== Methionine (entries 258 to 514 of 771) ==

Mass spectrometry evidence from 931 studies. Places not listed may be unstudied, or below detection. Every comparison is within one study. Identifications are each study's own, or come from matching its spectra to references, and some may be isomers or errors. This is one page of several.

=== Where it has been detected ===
vagina (Homo sapiens) — 1 study
brain organoids (Homo sapiens) — 1 study
HCT116 cells (Homo sapiens) — 1 study
Huh7 cells (Homo sapiens) — 1 study
H1792 cells (Homo sapiens) — 1 study
colostrum (Homo sapiens) — 1 study
HK-2 cells (Homo sapiens) — 1 study
stomach (Homo sapiens) — 1 study
diabetic foot ulcer (Homo sapiens with Staphylococcus aureus) — 1 study
THLE-2 cells (Homo sapiens) — 1 study
left atrial appendage (Homo sapiens) — 1 study
monocytes (Homo sapiens) — 1 study
CD14+ monocytes (Homo sapiens) — 1 study
synovial fluid (Homo sapiens) — 1 study
thrombus (Homo sapiens) — 1 study
nasal mucosa (Homo sapiens) — 1 study
adipose tissue (Homo sapiens) — 1 study
skin fibroblasts (Homo sapiens) — 1 study
seminal plasma (Homo sapiens) — 1 study
platelets (Homo sapiens) — 1 study
A549 cells (Homo sapiens with Alphainfluenzavirus influenzae) — 1 study
glioma cells (Homo sapiens) — 1 study
pluripotent stem cells (Homo sapiens) — 1 study
definitive endoderm (Homo sapiens) — 1 study
kidney (Homo sapiens) — 1 study
vitreous humor (Homo sapiens) — 1 study
biliary organoids (Homo sapiens) — 1 study
Hep3B cells (Homo sapiens) — 1 study
podocytes (Homo sapiens) — 1 study
SH-SY5Y cells (Homo sapiens) — 1 study
gastric cancer cell lines (Homo sapiens) — 1 study
AGS cells (Homo sapiens with Helicobacter pylori) — 1 study
AGS cells (Homo sapiens with Helicobacter pylori with Latilactobacillus sakei) — 1 study
corneal epithelial cells (Homo sapiens) — 1 study
corneal epithelial cells (Homo sapiens with Panax notoginseng) — 1 study
A2780/DDP cells (Homo sapiens) — 1 study
H1975 cells (Homo sapiens) — 1 study
breast (Homo sapiens) — 1 study
bronchial epithelial lining fluid (Homo sapiens) — 1 study
Ramos cells (Homo sapiens) — 1 study
B cells (Homo sapiens) — 1 study
B cells (Homo sapiens with Human gammaherpesvirus 4) — 1 study
PC-3M cells (Homo sapiens) — 1 study
ciPTEC cells (Homo sapiens) — 1 study
sweat (Homo sapiens) — 1 study
Calu-3 cells (Homo sapiens) — 1 study
skin (Homo sapiens) — 1 study
HEK293T cells (Homo sapiens) — 1 study
patient-derived xenograft tumor (Homo sapiens with Mus musculus) — 1 study
breast tumor (Homo sapiens) — 1 study
meconium (Homo sapiens) — 1 study
leukocytes (Homo sapiens) — 1 study
cerebrospinal fluid (Homo sapiens with Trypanosoma brucei) — 1 study
blood plasma (Homo sapiens with Trypanosoma brucei) — 1 study
U-87 MG cells (Homo sapiens) — 1 study
MIA PaCa-2 cells (Homo sapiens) — 1 study
SCC13 cells (Homo sapiens) — 1 study
semen (Homo sapiens) — 1 study
MCF-7 cells (Homo sapiens) — 1 study
HSC-3 cells (Homo sapiens) — 1 study
ciPTEC-14.4 cells (Homo sapiens) — 1 study
NCI-H295R cells (Homo sapiens) — 1 study
activated T cells (Homo sapiens) — 1 study
milk (Homo sapiens) — 1 study
visceral adipose tissue (Homo sapiens) — 1 study
glioblastoma xenograft (Homo sapiens with Mus musculus) — 1 study
nasal mucus (Homo sapiens) — 1 study
neuroepithelial stem cells (Homo sapiens) — 1 study
H9 embryonic stem cells (Homo sapiens) — 1 study
regulatory T cells (Homo sapiens) — 1 study
ascending aorta (Homo sapiens) — 1 study
colorectum (Homo sapiens) — 1 study
OVCAR-8 cells (Homo sapiens) — 1 study
786-O cells (Homo sapiens) — 1 study
pancreas (Homo sapiens) — 1 study
Panc 10.05 cells (Homo sapiens) — 1 study
HepG2 cells (Homo sapiens) — 1 study
grain (Hordeum vulgare) — 1 study
ISE6 cells (Ixodes scapularis) — 1 study
ISE6 cells (Ixodes scapularis with Anaplasma phagocytophilum) — 1 study
ISE6 cells (Ixodes scapularis with Borrelia burgdorferi) — 1 study
ISE6 cells (Ixodes scapularis with Rickettsia buchneri) — 1 study
cultured cells (Lactiplantibacillus plantarum) — 1 study
shoot (Lavandula angustifolia) — 1 study
promastigotes (Leishmania lainsoni) — 1 study
axenic amastigotes (Leishmania lainsoni) — 1 study
aerial parts (Limoniastrum monopetalum) — 1 study
bud (Lycium barbarum) — 1 study
forewing (Lycorma delicatula) — 1 study
anterior insular cortex (Macaca fascicularis) — 1 study
parietal cortex (Macaca fascicularis) — 1 study
primary visual cortex (Macaca fascicularis) — 1 study
colon (Macaca fascicularis) — 1 study
hepatopancreas (Macrobrachium nipponense) — 1 study
hemolymph (Macrobrachium rosenbergii) — 1 study
hepatopancreas (Macrobrachium rosenbergii) — 1 study
feces (Manis javanica with Manis pentadactyla) — 1 study
seed (Medicago truncatula) — 1 study
cultured cells (Mesotaenium endlicherianum) — 1 study
cultured cells (Micromonas pusilla) — 1 study
intestinal contents (Micropterus salmoides) — 1 study
bone marrow mesenchymal stromal cells (Mus musculus) — 1 study
chondrocytes (Mus musculus) — 1 study
duodenal contents (Mus musculus) — 1 study
jejunal contents (Mus musculus) — 1 study
ileal contents (Mus musculus) — 1 study
enthesis interstitial fluid (Mus musculus) — 1 study
lung (Mus musculus with Aspergillus fumigatus) — 1 study
brown adipocytes (Mus musculus) — 1 study
skin (Mus musculus) — 1 study
blood (Mus musculus) — 1 study
dorsal skin (Mus musculus) — 1 study
B16 cells (Mus musculus) — 1 study
C2C12 cells (Mus musculus) — 1 study
femur (Mus musculus) — 1 study
heart left ventricle (Mus musculus) — 1 study
group 2 innate lymphoid cells (Mus musculus) — 1 study
eosinophils (Mus musculus) — 1 study
feces (Mus musculus with Rhizopus microsporus) — 1 study
jejunum (Mus musculus) — 1 study
medial prefrontal cortex (Mus musculus) — 1 study
BV-2 cells (Mus musculus) — 1 study
frontal lobe (Mus musculus) — 1 study
feces (Mus musculus with Limosilactobacillus fermentum) — 1 study
4T1 tumor (Mus musculus) — 1 study
MSIE cells (Mus musculus) — 1 study
MC3T3-E1 cells (Mus musculus) — 1 study
intestine (Mus musculus) — 1 study
mammary epithelial organoids (Mus musculus) — 1 study
colorectal tumor (Mus musculus) — 1 study
subcutaneous adipose tissue (Mus musculus) — 1 study
lung (Mus musculus) — 1 study
colonic contents (Mus musculus) — 1 study
J2 macrophages (Mus musculus) — 1 study
J2 macrophages (Mus musculus with Cowpox virus) — 1 study
gut contents (Mus musculus) — 1 study
intestinal contents (Mus musculus with Escherichia coli) — 1 study
stomach (Mus musculus) — 1 study
NIH-3T3 cells (Mus musculus) — 1 study
small intestinal content (Mus musculus) — 1 study
lens (Mus musculus) — 1 study
lens fiber cells (Mus musculus) — 1 study
epididymal white adipose tissue (Mus musculus) — 1 study
visceral white adipose tissue (Mus musculus) — 1 study
embryonic stem cells (Mus musculus) — 1 study
prostate (Mus musculus) — 1 study
placenta (Mus musculus) — 1 study
fetal serum (Mus musculus) — 1 study
Th1 cells (Mus musculus) — 1 study
urine (Mus musculus) — 1 study
entorhinal cortex (Mus musculus) — 1 study
primary visual cortex (Mus musculus) — 1 study
induced renal tubular epithelial cells (Mus musculus) — 1 study
mIMCD-3 cells (Mus musculus) — 1 study
uterus (Mus musculus) — 1 study
peritoneal macrophages (Mus musculus) — 1 study
hematopoietic stem cells (Mus musculus) — 1 study
renal cortex (Mus musculus) — 1 study
renal medulla (Mus musculus) — 1 study
macrophages (Mus musculus) — 1 study
striatum (Mus musculus) — 1 study
articular cartilage (Mus musculus) — 1 study
bone marrow stromal cells (Mus musculus) — 1 study
bone marrow monocytes (Mus musculus) — 1 study
cultured cells (Mycobacterium tuberculosis) — 1 study
post-larva (Mytilus edulis) — 1 study
leaf (Nicotiana tabacum with Enterobacter hormaechei) — 1 study
root (Nicotiana tabacum) — 1 study
cultured cells (Nostoc sp.) — 1 study
head kidney monocytes/macrophages (Oreochromis niloticus) — 1 study
blood serum (Oreochromis niloticus) — 1 study
aortic valve (Oryctolagus cuniculus) — 1 study
blood plasma (Oryctolagus cuniculus) — 1 study
abdominal aorta (Oryctolagus cuniculus) — 1 study
seed (Oryza sativa) — 1 study
colonic contents (Ovis aries) — 1 study
feces (Ovis aries) — 1 study
rumen contents (Ovis aries) — 1 study
milk (Ovis aries) — 1 study
root (Paeonia lactiflora) — 1 study
fruit (Panax ginseng) — 1 study
feces (Panthera tigris altaica) — 1 study
rhizome (Paris polyphylla) — 1 study
cultured cells (Pasteurella multocida) — 1 study
gill (Penaeus vannamei) — 1 study
hepatopancreas (Penaeus vannamei) — 1 study
mycelium (Penicillium italicum) — 1 study
root (Peucedanum praeruptorum) — 1 study
stem (Peucedanum praeruptorum) — 1 study
leaf (Peucedanum praeruptorum) — 1 study
flower (Peucedanum praeruptorum) — 1 study
fruit (Peucedanum praeruptorum) — 1 study
mycelium (Pholiota adiposa) — 1 study
mycelium (Phytophthora nicotianae) — 1 study
leaf (Piper sarmentosum) — 1 study
flower (Piper sarmentosum) — 1 study
fruit (Piper sarmentosum) — 1 study
root (Piper sarmentosum) — 1 study
stem (Piper sarmentosum) — 1 study
hemolymph (Plagiodera versicolora) — 1 study
leaf (Populus deltoides) — 1 study
phloem (Populus deltoides) — 1 study
cultured cells (Prochlorococcus marinus) — 1 study
cultured cells (Proteus mirabilis) — 1 study
root (Prunus mume with Prunus persica) — 1 study
root (Prunus mume) — 1 study
cultured cells (Pseudo-nitzschia multistriata) — 1 study
cultured cells (Pseudomonas aeruginosa) — 1 study
brain (Rattus norvegicus) — 1 study
colon (Rattus norvegicus) — 1 study
lung (Rattus norvegicus) — 1 study
trigeminal nucleus caudalis (Rattus norvegicus) — 1 study
urine (Rattus norvegicus) — 1 study
left ventricle (Rattus norvegicus) — 1 study
NRK-49F cells (Rattus norvegicus) — 1 study
cultured cells (Ruegeria pomeroyi) — 1 study
bark (Salix integra) — 1 study
bark (Salix miyabeana) — 1 study
bark (Salix × jiangsuensis) — 1 study
intestinal contents (Salmo salar) — 1 study
gill (Scapharca subcrenata) — 1 study
intestine (Seriola dumerili) — 1 study
midgut (Sesamia inferens) — 1 study
liver (Silurus meridionalis) — 1 study
intestinal contents (Siniperca chuatsi) — 1 study
leaf (Solanum habrochaites) — 1 study
glandular trichome (Solanum habrochaites) — 1 study
root tip (Solanum lycopersicum) — 1 study
fruit (Solanum lycopersicum) — 1 study
ovary (Solanum lycopersicum) — 1 study
glandular trichome (Solanum lycopersicum) — 1 study
shoot (Solanum tuberosum) — 1 study
leaf (Solanum tuberosum with Phytophthora infestans) — 1 study
biofilm (Staphylococcus aureus) — 1 study
cultured cells (Streptococcus pyogenes) — 1 study
cultured cells (Streptomyces clavuligerus) — 1 study
cultured cells (Streptomyces virginiae) — 1 study
embryo (Strongylocentrotus purpuratus) — 1 study
oocytes (Sus scrofa) — 1 study
cecal content (Sus scrofa) — 1 study
cervix (Sus scrofa) — 1 study
endometrium (Sus scrofa) — 1 study
colon contents (Sus scrofa) — 1 study
jejunum (Sus scrofa) — 1 study
placenta (Sus scrofa) — 1 study
immature Sertoli cells (Sus scrofa) — 1 study
ileum (Sus scrofa) — 1 study
Sertoli cells (Sus scrofa) — 1 study
jejunal contents (Sus scrofa) — 1 study
cultured cells (Synechococcus sp.) — 1 study
pupa (Telenomus remus) — 1 study
larva (Thitarodes xiaojinensis with Ophiocordyceps sinensis) — 1 study
feces (Trachemys scripta elegans) — 1 study
spike (Triticum aestivum) — 1 study
grain flour (Triticum aestivum) — 1 study
anther (Triticum aestivum with Fusarium graminearum) — 1 study
grain (Triticum aestivum) — 1 study